# Metabolites of Toxoplasma gondii tachyzoites after auxin-induced Kelch13 depletion, compared with the parental TIR1 line (room-temperature harvest)

Toxoplasma gondii tachyzoites were grown in human foreskin fibroblasts, then released from host cells, filtered and extracted for GC-MS, with harvesting done at room temperature. The parental line expresses the plant auxin receptor TIR1, so any protein fused to an auxin-inducible degron is destroyed when auxin is added. Kelch13 sits at the neck of the micropore, a plasma-membrane invagination the parasite uses to take up material from the host cell by endocytosis. Both lines received auxin for 36 h, so the comparison isolates loss of Kelch13.

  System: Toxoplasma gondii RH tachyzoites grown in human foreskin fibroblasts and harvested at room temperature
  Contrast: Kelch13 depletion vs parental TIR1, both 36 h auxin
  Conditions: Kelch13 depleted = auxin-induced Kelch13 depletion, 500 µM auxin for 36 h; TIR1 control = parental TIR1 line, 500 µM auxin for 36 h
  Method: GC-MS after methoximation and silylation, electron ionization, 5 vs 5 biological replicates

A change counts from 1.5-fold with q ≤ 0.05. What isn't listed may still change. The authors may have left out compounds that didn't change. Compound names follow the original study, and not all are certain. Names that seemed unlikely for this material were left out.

Of 31 compounds compared, 2 were higher and 2 lower in “Kelch13 depleted” than in “TIR1 control”.

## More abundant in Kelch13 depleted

| Compound | Factor | q |
| --- | --- | --- |
| beta-Alanine | 2.9× | 0.03 |
| Aminomalonic acid | 2.2× | 0.04 |

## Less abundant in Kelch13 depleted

| Molecule | Factor | q |
| --- | --- | --- |
| GABA | 3.5× | 0.008 |
| Lysine | 1.7× | 0.05 |

Few metabolites differ. GABA is lower in Kelch13-depleted parasites, while beta-alanine and aminomalonic acid are higher. A line depleted of three micropore proteins shows much the same shift, which supports a link to micropore function, although depleted parasites also grow poorly.